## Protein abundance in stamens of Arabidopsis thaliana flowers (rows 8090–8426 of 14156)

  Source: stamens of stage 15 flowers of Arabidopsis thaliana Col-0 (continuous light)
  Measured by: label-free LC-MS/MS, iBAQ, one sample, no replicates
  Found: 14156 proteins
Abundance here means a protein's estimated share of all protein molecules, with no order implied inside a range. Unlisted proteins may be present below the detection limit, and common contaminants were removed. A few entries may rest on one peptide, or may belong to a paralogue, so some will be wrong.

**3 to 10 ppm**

| Gene name | Protein name |
| --- | --- |
| 7SL2 | Ubiquitin domain-containing protein 7SL RNA2 |
| ABCG18 | ABC transporter G family member 18 |
| ABCI10 | ABC transporter I family member 10 |
| ABF2 | ABSCISIC ACID-INSENSITIVE 5-like protein 5 |
| AHL9 | AT-hook motif nuclear-localized protein 9 |
| AMC7 | Metacaspase-7 |
| ANT1 | Amino acid transporter ANT1 |
| AP1M1 | AP-1 complex subunit mu-1 |
| APC2 | Calcium-dependent mitochondrial ATP-magnesium/phosphate carrier protein 2 |
| APC8 | Anaphase-promoting complex subunit 8 |
| APX5 | L-ascorbate peroxidase 5, peroxisomal |
| ARC5 | Dynamin-like protein ARC5 |
| ARF6 | Auxin response factor 6 |
| ARI7 | Probable E3 ubiquitin-protein ligase ARI7 |
| ASIL2 | Trihelix transcription factor ASIL2 |
| ASK4 | SKP1-like protein 4 |
| At1g02150 | Pentatricopeptide repeat-containing protein At1g02150 |
| At1g03210 | Uncharacterized protein |
| At1g04090 | Hypothetical protein At1g04090 |
| At1g06620 | 1-aminocyclopropane-1-carboxylate oxidase homolog 1 |
| At1g06990 | GDSL esterase/lipase At1g06990 |
| At1g09500 | AT1G09500 protein |
| At1g10140 | At1g10140 |
| At1g10410 | (thale cress) hypothetical protein |
| At1g11410 | G-type lectin S-receptor-like serine/threonine-protein kinase At1g11410 |
| At1g11940 | Core-2/I-branching beta-1,6-N-acetylglucosaminyltransferase family protein |
| At1g15790 | F7H2.13 protein |
| At1g16180 | Serinc-domain containing serine and sphingolipid biosynthesis protein |
| At1g17130 | Splicing factor YJU2 |
| At1g17410 | Probable nucleoside diphosphate kinase 5 |
| AT1G18680 |  |
| At1g22060 | Sporulation-specific protein |
| At1g25520 | GDT1-like protein 4 |
| At1g27385 | Uncharacterized protein At1g27385 |
| At1g29220 | Transcriptional regulator family protein |
| At1g30760 | Monolignol oxidoreductase AtBBE-like 13 |
| At1g32730 | Electron carrier/iron ion-binding protein |
| At1g33470 | RNA-binding (RRM/RBD/RNP motifs) family protein |
| At1g44920 | T12C22.21 protein |
| At1g49470 | At1g49470 |
| At1g51580 | (thale cress) hypothetical protein |
| At1g55280 | DUF7755 domain-containing protein |
| At1g55830 | (thale cress) hypothetical protein |
| At1g62305 | At1g62305 |
| At1g63610 | Uncharacterized protein |
| At1g64385 | At1g64385 |
| At1g67390 | Putative F-box protein At1g67390 |
| At1g67540 | Transmembrane protein |
| At1g70160 | Uncharacterized protein At1g70160 |
| At1g71080 | (thale cress) hypothetical protein |
| At1g72190 | D-isomer specific 2-hydroxyacid dehydrogenase family protein |
| At1g74160 | Uncharacterized protein At1g74160 |
| At1g76065 | LYR motif-containing protein 2 |
| At1g78460 | (thale cress) hypothetical protein |
| At1g78520 | Carbohydrate-binding X8 domain superfamily protein |
| AT2G01710 |  |
| At2g12550 | Uncharacterized protein At2g12550 |
| At2g13100 | Putative glycerol-3-phosphate transporter 5 |
| At2g16790 | Gluconokinase |
| At2g18630 | UPF0496 protein At2g18630 |
| At2g18910 | Hydroxyproline-rich glycoprotein family protein |
| At2g19780 | Cell wall hydroxyproline-rich glycoprotein |
| At2g20010 | Gls protein (DUF810) |
| At2g24615 | Putative defensin-like protein 38 |
| At2g25320 | TRAF-like family protein |
| At2g25737 | Sulfite exporter TauE/SafE family protein 3 |
| At2g25910 | 3'-5' exonuclease domain-containing protein / K homology domain-containing protein / KH domain-containing protein |
| At2g26610 | Transducin family protein / WD-40 repeat family protein |
| At2g29070 | At2g29070 |
| AT2G30160 |  |
| At2g32000 | DNA topoisomerase 3-beta |
| At2g32870 | TRAF-like family protein |
| AT2G39210 |  |
| At2g41050 | PQ-loop repeat family protein / transmembrane family protein |
| At2g43720 | FAM136A-like protein (DUF842) |
| At2g44770 | ELMO/CED-12 family protein |
| At2g45010 | Cell number regulator 6 |
| At2g47200 | Uncharacterized protein At2g47200 |
| At2g48090 | Uncharacterized protein |
| At3g01870 | F28J7.20 protein |
| At3g04950 | SEC-C motif protein |
| At3g05070 | At3g05070 |
| At3g08890 | DUF538 family protein |
| At3g09250 | Nuclear transport factor 2 (NTF2) family protein |
| At3g10020 | Plant/protein |
| At3g13229 | Kinesin-like protein (DUF868) |
| At3g14090 | Exocyst subunit Exo70 family protein |
| At3g14620 | Putative cytochrome P450 |
| At3g14780 | Callose synthase |
| At3g20300 | Extracellular ligand-gated ion channel protein (DUF3537) |
| At3g20650 | mRNA cap guanine-N(7) methyltransferase 1 |
| At3g21610 | Acid phosphatase/vanadium-dependent haloperoxidase-related protein |
| At3g28270 | UPF0496 protein At3g28270 |
| AT3G44850 |  |
| At3g45630 | Uncharacterized protein |
| At3g49725 | GTP-binding protein At3g49725, chloroplastic |
| At3g49900 | BTB/POZ domain-containing protein At3g49900 |
| At3g53190 | Probable pectate lyase 12 |
| At3g54970 | D-aminoacid aminotransferase-like PLP-dependent enzymes superfamily protein |
| AT3G56010 |  |
| At3g60910 | S-adenosyl-L-methionine-dependent methyltransferases superfamily protein |
| At3g62080 | Uncharacterized protein At3g62080 |
| At4g00750 | Probable methyltransferase PMT15 |
| AT4G00800 |  |
| At4g02760 | F-box protein At4g02760 |
| At4g05220 | (thale cress) hypothetical protein |
| At4g15120 | VQ domain-containing protein |
| AT4G16100 |  |
| At4g16146 | cAMP-regulated phosphoprotein 19-related protein |
| AT4G16960 |  |
| At4g18905 | Transducin/WD40 repeat-like superfamily protein |
| At4g19140 | At4g19140 |
| At4g19900 | Uncharacterized protein At4g19900 |
| At4g22270 | Uncharacterized protein AT4g22270 |
| At4g22860 | Uncharacterized protein At4g22860 |
| At4g23000 | Calcineurin-like metallo-phosphoesterase superfamily protein |
| At4g23530 | ROH1, putative (DUF793) |
| At4g24270 | RRM domain-containing protein |
| At4g25870 | At4g25870 |
| At4g28420 | Probable aminotransferase TAT1 |
| At4g29440 | Uncharacterized protein AT4g29440 |
| At4g30620 | Nucleoid-associated protein At4g30620, chloroplastic |
| At4g30900 | Endonuclease/exonuclease/phosphatase domain-containing protein |
| At4g32900 | peptidyl-tRNA hydrolase |
| At4g33440 | Pectin lyase-like superfamily protein |
| At4g33480 | At4g33480 |
| At4g35930 | F-box protein At4g35930 |
| At4g37320 | Uncharacterized protein |
| At4g38260 | (thale cress) hypothetical protein |
| At4g38760 | Uncharacterized protein AT4g38760 |
| At4g39870 | Oxidation resistance protein 1 |
| At5g02140 | Pathogenesis-related thaumatin superfamily protein |
| At5g04910 | DNA repair REX1-B protein |
| AT5G05060 |  |
| At5g06240 | Emb2735 |
| At5g07860 | HXXXD-type acyl-transferase family protein |
| At5g08440 | Transmembrane protein |
| AT5G09840 |  |
| At5g10070 | 18S rRNA aminocarboxypropyltransferase |
| At5g10630 | Uncharacterized protein At5g10630 |
| At5g10660 | Calmodulin-binding domain-containing protein |
| At5g12120 | (thale cress) hypothetical protein |
| At5g13390 | NEF1 |
| At5g13720 | Uncharacterized protein At5g13720 |
| At5g17210 | Transmembrane protein |
| At5g17280 | (thale cress) hypothetical protein |
| At5g17760 | AAA-ATPase At5g17760 |
| At5g20190 | Tetratricopeptide repeat (TPR)-like superfamily protein |
| At5g22080 | Chaperone DnaJ-domain superfamily protein |
| At5g22320 | Leucine-rich repeat (LRR) family protein |
| At5g25270 | Ubiquitin-like superfamily protein |
| At5g25400 | Probable sugar phosphate/phosphate translocator At5g25400 |
| AT5G35690 |  |
| At5g35970 | AT5G35970 protein |
| At5g37540 | Peptidase A1 domain-containing protein |
| At5g38990 | Probable receptor-like protein kinase At5g38990 |
| At5g42250 | Alcohol dehydrogenase-like 7 |
| At5g42370 | PhoD-like phosphatase metallophosphatase domain-containing protein |
| At5g43450 | 1-aminocyclopropane-1-carboxylate oxidase homolog 10 |
| At5g45510 | Probable disease resistance protein At5g45510 |
| AT5G47020 |  |
| At5g49580 | J domain-containing protein |
| At5g52070 | Agenet domain-containing protein |
| At5g54780 | Rab-GAP TBC domain-containing protein |
| At5g54860 | Probable folate-biopterin transporter 4 |
| At5g58950 | At5g58950 |
| At5g59460 | Scarecrow-like transcription factor 11 (SCL11) |
| At5g60170 | RNA binding (RRM/RBD/RNP motifs) family protein |
| At5g62140 | Uncharacterized protein At5g62140 |
| At5g63010 | Diphthine methyltransferase |
| At5g63905 | At5g63905 |
| At5g65860 | Protein arginine N-methyltransferase 2 |
| ATG1B | Serine/threonine-protein kinase ATG1b |
| AVT3A | Amino acid transporter AVT3A |
| BAC1 | Mitochondrial arginine transporter BAC1 |
| BCHB | BEACH domain-containing protein B |
| BGLU10 | Beta-glucosidase 10 |
| BGLU46 | Beta-glucosidase 46 |
| BGLU8 | Beta-glucosidase 8 |
| BIA1 | BAHD acyltransferase BIA1 |
| BSMT1 | Salicylate/benzoate carboxyl methyltransferase |
| BTAF1 | TATA-binding protein-associated factor BTAF1 |
| BZIP30 | bZIP transcription factor 30 |
| BZR2 | Protein BRASSINAZOLE-RESISTANT 2 |
| CAM1 |  |
| CAR11 | Protein C2-DOMAIN ABA-RELATED 11 |
| CCR2 | Serine/threonine-protein kinase-like protein CCR2 |
| CEPR2 | Receptor protein-tyrosine kinase CEPR2 |
| CFM3B | CRM-domain containing factor CFM3B, chloroplastic |
| CID7 | Polyadenylate-binding protein-interacting protein 7 |
| CIPK4 | CBL-interacting serine/threonine-protein kinase 4 |
| CLC-F | Chloride channel protein CLC-f |
| CLSY3 | SNF2 domain-containing protein CLASSY 3 |
| COL5 | Zinc finger protein CONSTANS-LIKE 5 |
| COR413PM1 | Cold-regulated 413 plasma membrane protein 1 |
| CPK9 | Calcium-dependent protein kinase 9 |
| CSTF50 | Cleavage stimulation factor subunit 50 |
| CYCA2-1 | Cyclin-A2-1 |
| CYCH1-1 | Cyclin-H1-1 |
| CYP71A25 | Cytochrome P450 71A25 |
| CYP76C2 | Cytochrome P450 76C2 |
| D6PKL2 | Serine/threonine-protein kinase D6PKL2 |
| DAR1 | Protein DA1-related 1 |
| DBR4 | Double-stranded RNA-binding protein 4 |
| DEG15 | Glyoxysomal processing protease, glyoxysomal |
| DSPTP1 | Dual specificity protein phosphatase 1 |
| DTX48 | Protein DETOXIFICATION 48 |
| EB1A | Microtubule-associated protein RP/EB family member 1A |
| EDA2 | Probable serine protease EDA2 |
| EDR1 | Serine/threonine-protein kinase EDR1 |
| EMB514 | Protein EMBRYO DEFECTIVE 514 |
| ENODL18 | Early nodulin-like protein 18 |
| ERV1 | FAD-linked sulfhydryl oxidase ERV1 |
| EXO70B1 | Exocyst complex component EXO70B1 |
| EXO84C | Exocyst complex component EXO84C |
| EYA | Protein phosphatase EYA |
| FAB1A | 1-phosphatidylinositol-3-phosphate 5-kinase FAB1A |
| FBL4 | F-box/LRR-repeat protein 4 |
| FDM1 | Factor of DNA methylation 1 |
| FH16 | Formin-like protein 16 |
| FOLK | Farnesol kinase, chloroplastic |
| FUT11 | Glycoprotein 3-alpha-L-fucosyltransferase A |
| FUT3 | Fucosyltransferase 3 |
| GAE5 | UDP-glucuronate 4-epimerase 5 |
| GC3 | Golgin candidate 3 |
| GFS12 | Protein GFS12 |
| GILP | GSH-induced LITAF domain protein |
| GSTF5 | Glutathione S-transferase F5 |
| GTS1 | WD repeat-containing protein GTS1 |
| GYRBC | DNA gyrase subunit B, chloroplastic |
| HDA2 | Histone deacetylase 2 |
| HIPP06 | Heavy metal-associated isoprenylated plant protein 6 |
| IAA16 | Auxin-responsive protein IAA16 |
| ICR3 | Interactor of constitutive active ROPs 3 |
| IDN2 | Protein INVOLVED IN DE NOVO 2 |
| IF3-1 | Translation initiation factor IF3-1, mitochondrial |
| IP5P1 | Type I inositol polyphosphate 5-phosphatase 1 |
| IPS2 | Inositol-3-phosphate synthase isozyme 2 |
| IRE1B | Serine/threonine-protein kinase/endoribonuclease IRE1b |
| IRX10L | Probable beta-1,4-xylosyltransferase IRX10L |
| JMJ24 | E3 ubiquitin-protein ligase JMJ24 |
| KAO2 | Ent-kaurenoic acid oxidase 2 |
| KCS3 | 3-ketoacyl-CoA synthase 3 |
| KIN14O | Kinesin-like protein KIN-14O |
| KIN7K | Kinesin-like protein KIN-7K, chloroplastic |
| KINUA | Kinesin-like protein KIN-UA |
| KU80 | ATP-dependent DNA helicase 2 subunit KU80 |
| LA2 | La protein 2 |
| LARP1A | La-related protein 1A |
| LAZ1 | Protein LAZ1 |
| LIP1P | Lipoyl synthase, chloroplastic |
| LRX1 | Leucine-rich repeat extensin-like protein 1 |
| LTD | Protein LHCP TRANSLOCATION DEFECT |
| MCM7 | DNA replication licensing factor MCM7 |
| MED10B | Mediator of RNA polymerase II transcription subunit 10b |
| MED14 | Mediator of RNA polymerase II transcription subunit 14 |
| MED27 | Mediator of RNA polymerase II transcription subunit 27 |
| MED8 | Mediator of RNA polymerase II transcription subunit 8 |
| ML4 | Protein MEI2-like 4 |
| MRL1 | Pentatricopeptide repeat-containing protein MRL1, chloroplastic |
| MSL5 | Mechanosensitive ion channel protein 5 |
| MUR3 | Xyloglucan galactosyltransferase MUR3 |
| MYOB7 | Myosin-binding protein 7 |
| NAT12 | Nucleobase-ascorbate transporter 12 |
| ndhH | NAD(P)H-quinone oxidoreductase subunit H, chloroplastic |
| NDX1 | Protein NEOXANTHIN-DEFICIENT 1 |
| NFYB1 | Nuclear transcription factor Y subunit B-1 |
| NOP2A | 25S rRNA (cytosine-C(5))-methyltransferase NOP2A |
| NPF5.14 | Protein NRT1/ PTR FAMILY 5.14 |
| NPF7.1 | Protein NRT1/ PTR FAMILY 7.1 |
| NUP93B | Nuclear pore complex protein NUP93B |
| NYC1 | Probable chlorophyll(ide) b reductase NYC1, chloroplastic |
| OFUT13 | O-fucosyltransferase 13 |
| OSCA1.3 | Hyperosmolality-gated Ca2+ permeable channel 1.3 |
| PAB6 | Polyadenylate-binding protein 6 |
| PABN3 | Polyadenylate-binding protein 3 |
| PAM16L2 | Mitochondrial import inner membrane translocase subunit PAM16 like 2 |
| PAT1H2 | Protein PAT1 homolog 2 |
| PCMP-H28 | Pentatricopeptide repeat-containing protein At4g21065 |
| PDLP7 | Plasmodesmata-located protein 7 |
| PERK11 | Putative proline-rich receptor-like protein kinase PERK11 |
| PEX16 | Peroxisome biogenesis protein 16 |
| PGM48 | Plastoglobule-localized metallopeptidase 48, chloroplastic |
| PHO1-H9 | Phosphate transporter PHO1 homolog 9 |
| PHYA | Phytochrome A |
| PME53 | Probable pectinesterase 53 |
| POX1 | Proline dehydrogenase 1, mitochondrial |
| PP2C63 | Probable protein phosphatase 2C 63 |
| PRA1F2 | PRA1 family protein F2 |
| PRMT6 | Probable protein arginine N-methyltransferase 6 |
| PROPEP1 | Precursor of elicitor peptide 1 |
| PTL | Trihelix transcription factor PTL |
| RBL1 | RHOMBOID-like protein 1 |
| RD19B | Probable cysteine protease RD19B |
| RDL5 |  |
| RDM4 | RNA-directed DNA methylation 4 |
| RER1C | Protein RER1C |
| RFS1 | Probable galactinol--sucrose galactosyltransferase 1 |
| RH29 | Putative DEAD-box ATP-dependent RNA helicase 29 |
| RIC6 | CRIB domain-containing protein RIC6 |
| RKF1 | Probable LRR receptor-like serine/threonine-protein kinase RFK1 |
| RNR1 | Ribonucleoside-diphosphate reductase large subunit |
| RNR2A | Ribonucleoside-diphosphate reductase small chain A |
| RST1 | Protein RST1 |
| RUS3 | Protein root UVB sensitive 3 |
| RUS6 | Protein root UVB sensitive 6 |
| S40-7 | Protein S40-7 |
| SCAR2 | Protein SCAR2 |
| SDH4 | Succinate dehydrogenase subunit 4, mitochondrial |
| SECE1 | Preprotein translocase subunit SECE1 |
| SGR2 | Phospholipase SGR2 |
| SIP2-1 | Probable aquaporin SIP2-1 |
| SK1 | Shikimate kinase 1, chloroplastic |
| SKI2 | DExH-box ATP-dependent RNA helicase DExH11 |
| SKL1 | Probable inactive shikimate kinase like 1, chloroplastic |
| SMP2 | Pre-mRNA-splicing factor SLU7-B |
| SOT12 | Cytosolic sulfotransferase 12 |
| SPY | Probable UDP-N-acetylglucosamine--peptide N-acetylglucosaminyltransferase SPINDLY |
| SQE6 | Squalene epoxidase 6 |
| SRF7 | Protein STRUBBELIG-RECEPTOR FAMILY 7 |
| SSL6 | Protein STRICTOSIDINE SYNTHASE-LIKE 6 |
| STL1 | Probable glycosyltransferase STELLO1 |
| SUA | SUPPRESSOR OF ABI3-5 |
| TAF6 | Transcription initiation factor TFIID subunit 6 |
| TCP22 | Transcription factor TCP22 |
| TK1B | Thymidine kinase b |
| TRAF1A | TNF receptor-associated factor homolog 1a |
| TRM11 |  |
| VIP5 | Protein RTF1 homolog |
| VIR | Protein virilizer homolog |
| VPS3 | Vacuolar sorting protein 3 |
| WDR55 | WD repeat-containing protein 55 |
| WDR5B | COMPASS-like H3K4 histone methylase component WDR5B |
| XLG3 | Extra-large guanine nucleotide-binding protein 3 |
| XPB2 | General transcription and DNA repair factor IIH helicase/translocase subunit XPB2 |
| YLMG1-1 | YlmG homolog protein 1-1, chloroplastic |
| YLS7 | Protein YLS7 |